**Metabolites of Pacific oyster (Crassostrea gigas) sperm in clean seawater, negative-mode LC-MS**

Sperm were taken from the minced mature gonads of male Pacific oysters and held for 30 minutes in seawater without added norgestrel. These are the control samples of a study on norgestrel, a synthetic progestin that reaches coastal waters. The sperm were then pelleted, washed in buffer and extracted with methanol–water for untargeted liquid chromatography–mass spectrometry in negative ion mode.

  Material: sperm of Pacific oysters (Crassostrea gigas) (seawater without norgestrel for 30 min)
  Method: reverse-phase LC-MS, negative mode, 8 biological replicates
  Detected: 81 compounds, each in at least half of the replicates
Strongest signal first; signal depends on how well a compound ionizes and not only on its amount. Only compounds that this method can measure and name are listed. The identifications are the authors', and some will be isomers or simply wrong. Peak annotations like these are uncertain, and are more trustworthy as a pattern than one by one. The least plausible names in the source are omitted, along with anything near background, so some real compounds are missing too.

| rank | molecule | seen in |
| --- | --- | --- |
| 1 | Taurine | 8/8 |
| 2 | FA 22:6 | 8/8 |
| 3 | EPA | 8/8 |
| 4 | FA 18:1 | 8/8 |
| 5 | Palmitic acid | 8/8 |
| 6 | Glutamic acid | 8/8 |
| 7 | Nicotinamide | 8/8 |
| 8 | FA 20:4 | 8/8 |
| 9 | FA 18:4 | 8/8 |
| 10 | LPE 16:0 | 8/8 |
| 11 | Aspartic acid | 8/8 |
| 12 | Citric acid | 8/8 |
| 13 | 3-Phosphoglyceric acid | 8/8 |
| 14 | Lactic acid | 8/8 |
| 15 | Stearic acid | 8/8 |
| 16 | FA 20:2 | 8/8 |
| 17 | LPE 20:5 | 8/8 |
| 18 | LPE 22:6 | 8/8 |
| 19 | Glucose | 8/8 |
| 20 | Glycine | 8/8 |
| 21 | Alanine | 8/8 |
| 22 | Malic acid | 8/8 |
| 23 | LPC 16:0 | 8/8 |
| 24 | 6-Phosphogluconic acid | 8/8 |
| 25 | FA 16:1 | 8/8 |
| 26 | Arginine | 8/8 |
| 27 | Tryptophan | 8/8 |
| 28 | Heptadecanoic acid | 8/8 |
| 29 | Pantothenic acid | 8/8 |
| 30 | ADP | 8/8 |
| 31 | GMP | 8/8 |
| 32 | Tyrosine | 8/8 |
| 33 | Pentadecanoic acid | 8/8 |
| 34 | FA 22:5 | 8/8 |
| 35 | FA 18:2 | 8/8 |
| 36 | Histidine | 8/8 |
| 37 | Myristic acid | 8/8 |
| 38 | Leucine | 8/8 |
| 39 | Ala-Ala | 8/8 |
| 40 | Serine | 8/8 |
| 41 | Fructose 6-phosphate | 8/8 |
| 42 | Pyruvic acid | 8/8 |
| 43 | IMP | 8/8 |
| 44 | Proline | 8/8 |
| 45 | PC 16:0_22:6 | 8/8 |
| 46 | Tyr-Thr | 8/8 |
| 47 | Valine | 8/8 |
| 48 | 3-Hydroxybutyric acid | 8/8 |
| 49 | 2-Aminoethylphosphonic acid | 8/8 |
| 50 | NADP+ | 8/8 |
| 51 | 2-Oxobutanoic acid | 8/8 |
| 52 | UMP | 8/8 |
| 53 | Uracil | 8/8 |
| 54 | Ribulose 5-phosphate | 8/8 |
| 55 | Phosphate | 8/8 |
| 56 | PE 18:0_22:6 | 8/8 |
| 57 | Phosphoenolpyruvic acid | 8/8 |
| 58 | GDP | 8/8 |
| 59 | Fructose 1,6-bisphosphate | 8/8 |
| 60 | Deoxyuridine | 8/8 |
| 61 | 2-Oxoglutaric acid | 8/8 |
| 62 | Glu-Tyr | 8/8 |
| 63 | Glycerophosphoric acid | 8/8 |
| 64 | Glucose 1-phosphate | 8/8 |
| 65 | dAMP | 8/8 |
| 66 | UDP-glucose | 8/8 |
| 67 | 2-Oxoadipic acid | 8/8 |
| 68 | dGMP | 8/8 |
| 69 | Phenylalanine | 8/8 |
| 70 | UDP-galactose | 8/8 |
| 71 | GTP | 8/8 |
| 72 | UDP-N-acetylglucosamine | 8/8 |
| 73 | GDP-mannose | 8/8 |
| 74 | Dihydroxyacetone phosphate | 8/8 |
| 75 | Glyceraldehyde 3-phosphate | 8/8 |
| 76 | Glu-Leu | 8/8 |
| 77 | FA 22:2 | 8/8 |
| 78 | FMN | 8/8 |
| 79 | PC 18:0_22:6 | 8/8 |
| 80 | PC O-18:1_22:6 | 8/8 |
| 81 | CMP | 7/8 |

Taurine, an osmolyte abundant in marine invertebrate tissues, leads the list. It is followed by free polyunsaturated fatty acids, chiefly FA 22:6 (docosahexaenoic acid) and EPA. Glycolytic and pentose-phosphate intermediates such as 3-phosphoglyceric acid, 6-phosphogluconic acid and fructose 1,6-bisphosphate are also detected, as is 2-aminoethylphosphonic acid, a phosphonate typical of molluscs.